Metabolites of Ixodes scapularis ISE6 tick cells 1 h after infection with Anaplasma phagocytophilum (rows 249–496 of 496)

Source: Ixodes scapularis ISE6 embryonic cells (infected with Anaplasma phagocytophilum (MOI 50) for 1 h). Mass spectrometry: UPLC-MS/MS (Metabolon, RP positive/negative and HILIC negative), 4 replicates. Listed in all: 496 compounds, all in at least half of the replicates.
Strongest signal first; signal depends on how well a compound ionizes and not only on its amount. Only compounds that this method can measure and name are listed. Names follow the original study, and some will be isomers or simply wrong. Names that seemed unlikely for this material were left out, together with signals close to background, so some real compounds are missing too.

CAR 16:0; Glutaric acid; MG 18:1; LPS 18:0 (tentative); SM 39:1;O2 (tentative); Stearidonic acid; Biotin: detected in 3 of 4; 2-Hydroxystearic acid; Nicotinamide; Homoserine: detected in 3 of 4; Inositol 1-phosphate; 2'-O-Methylcytidine; 2,3-Dihydroxybutyric acid; Allantoin.
Deoxycytidine: detected in 3 of 4; Tyramine O-sulfate; S-Adenosylhomocysteine; Indole-3-carboxaldehyde; N-Acetylisoputreanine; Glucose 6-phosphate; Deoxyuridine; Methyl phosphate; 2'-UMP (tentative); Erythrose; dCMP; Glycerol; gamma-Glu-Leu; Glycerophosphoglycerol.
Taurine; Mannitol or Sorbitol; Putrescine; GMP; ADP; N-Acetylaspartic acid; alpha-Tocopherol; Sphingadienine; dTMP; N-Acetylglutamic acid; N-Acetylmethionine; LPS 18:1; dGMP; N6-Methyllysine.
Ribulonic acid or Xylulonic acid or Lyxonic acid (tentative); Glycerol 3-phosphate; gamma-Glu-Ile (tentative); N-Acetylalanine; Galactitol; Phosphoenolpyruvic acid; PE 16:0_16:0 (tentative); gamma-Glu-Lys; N-Acetylglutamine; CAR 3:0;DC: detected in 3 of 4; Pyridoxine; S-Methylcysteine; N-Formylmethionine; Thymidine.
Dihydroxyacetone phosphate; Gly-Val; Arabonic acid or Xylonic acid; 3-Hydroxyisovaleric acid; Deoxyadenosine; 2-Hydroxy-3-methylbutyric acid; LPE 18:0 (tentative); Glycerophosphoserine (tentative); Methylsuccinic acid; Methylguanidine; 2'-GMP (tentative); Pseudouridine; LPE 18:2 (tentative); LPC 16:1 (tentative).
CMP; DG 18:1_18:1 (tentative); N-Acetylhistamine; 2-Phosphoglyceric acid; Cer 32:1;O2 (tentative); FA 16:2; Trimethylamine N-oxide; Citric acid; 4-Hydroxyphenyllactic acid; Gluconic acid; CAR 6:0; CAR 16:1 (tentative); 1-Methyladenine; Ophthalmic acid.
FA 22:1; FA 14:1; Methylmalonic acid; Nonadecanoic acid; Galactosylhydroxylysine; PI 18:1_20:4 (tentative); LPI 16:0 (tentative); Acetylcholine; CAR 20:0 (tentative); 2,4-Dihydroxybutanoic acid; Dimethylethanolamine; Malonic acid; NMN; 2-Methylcitric acid or Homocitric acid.
Cystine: detected in 3 of 4; Gulonic acid (tentative); PI 18:1_18:2 (tentative); Galactonic acid; 2-Oxoglutaramic acid (tentative); PC 16:1_18:3 (tentative): detected in 2 of 4; 1-Methyl-4-imidazoleacetic acid; Deoxyinosine; LPC 18:2; Ribonic acid; Gly-Leu; UDP-galactose; Deoxyguanosine; 13-HODE or 9-HODE.
Glycerophosphoinositol (tentative); FA 22:3 (tentative); UMP; CAR 20:1 (tentative); 3-Hydroxyisobutyric acid; Glucuronic acid; N2-Acetylornithine; PE 16:0_18:0 (tentative); LPC 16:0 (tentative); Phosphoarginine; 5-Hydroxylysine; LPG 18:1 (tentative); N2,N2-Dimethylguanosine; Adenosine 2'-phosphate.
Uracil; CAR 18:2 (tentative); SPB 16:1;O2 (tentative); N-Acetylhistidine; N-Acetylarginine: detected in 3 of 4; Imidazolelactic acid; gamma-Glu-Tyr; Xanthosine 5'-monophosphate; Oleoyl ethanolamide; FAD; dAMP 3'; Acetylglycine; 2-Hydroxyisocaproic acid; N-Acetylthreonine.
N1-Acetylspermidine or N8-Acetylspermidine; Histamine: detected in 3 of 4; Sedoheptulose; LPE 20:4 (tentative); Citraconic acid or Glutaconic acid; Sedoheptulose 7-phosphate; Thiamine; PE 16:0_22:6 (tentative); 5-Methylcytidine; 3,4-Dihydroxybutyric acid; Aconitic acid; FA 22:2; N-Acetyl-beta-alanine; IMP.
Benzoic acid; LPS 16:0 (tentative); Riboflavin; CDP-ethanolamine; Nicotinamide riboside; SM 33:2;O2 (tentative); FA 22:3; CAR 8:0; SM 18:1;O2/16:0;O; DG 18:1_18:2; Dihydrouridine; Thymidine 3'-monophosphate; N5-Acetylornithine; PC 16:0_22:6.
SM 31:1;O2 (tentative); Arabitol or Xylitol; gamma-Glu-Phe; 5-Methyluridine; Arachidonic acid; N-Acetylglucosamine 6-phosphate; LPG 16:0 (tentative); 3-Methylcytidine: detected in 3 of 4; N6-Acetyllysine; LPG 18:0; Pyridoxine 5'-phosphate: detected in 3 of 4; Pantetheine; Cytidylylcytidine (tentative); LPI 18:1: detected in 3 of 4.
2-Aminoadipic acid: detected in 3 of 4; 3-Hydroxybutyric acid: detected in 3 of 4; Caprylic acid; Succinyladenosine; Val-Gly; 2',3'-Cyclic UMP; Cytidine 2',3'-cyclic phosphate; DG 16:0_18:1 (tentative); Phe-Gly; 4-Hydroxyphenylpyruvic acid; Ile-Gly; 3-Methylglutaconic acid; Azelaic acid: detected in 3 of 4; C-Glycosyltryptophan.
Dihydrobiopterin; LPC P-16:0 (tentative); Ribose; 4-Pyridoxic acid; Pyridoxal 5'-phosphate; Anthranilic acid; Cysteinesulfinic acid; Saccharopine; N-Acetylasparagine; 2-Hydroxy-3-methylpentanoic acid; LPC 18:3 (tentative); Maltose; LPI 20:4 (tentative); CAR 20:2 (tentative).
Retinol; N-Acetylphenylalanine; Phosphothreonine; Suberic acid; N-Acetylvaline; Xanthosine; Thymine; Adenylyladenosine (tentative); LPI 18:2 (tentative); 2'-O-Methyluridine; Trp-Gly; Cytidylyluridine (tentative); Indolelactic acid; N-Acetylleucine.
Dihydroorotic acid; Heptanoic acid: detected in 3 of 4; Pantetheine 4'-phosphate; LPG 18:2 (tentative); ADP-ribose; Dephospho-CoA: detected in 3 of 4; 1-Carboxyethylphenylalanine: detected in 3 of 4; N6-Carbamoylthreonyladenosine; 3-(3-Amino-3-carboxypropyl)uridine (tentative); Orotidine; LPC 20:4 (tentative); N-Acetylisoleucine: detected in 3 of 4; 1-Carboxyethylleucine: detected in 3 of 4; 1-Carboxyethylisoleucine: detected in 3 of 4.
FMN; N-Acetylputrescine; Ribitol; N-Acetyltyrosine; LPS 18:2 (tentative): detected in 3 of 4; 1-Methylinosine: detected in 2 of 4; 2',3'-Cyclic GMP: detected in 2 of 4; cAMP: detected in 3 of 4; N-Acetylglucosamine 1-phosphate: detected in 2 of 4; Cyclo(Pro-Tyr): detected in 2 of 4.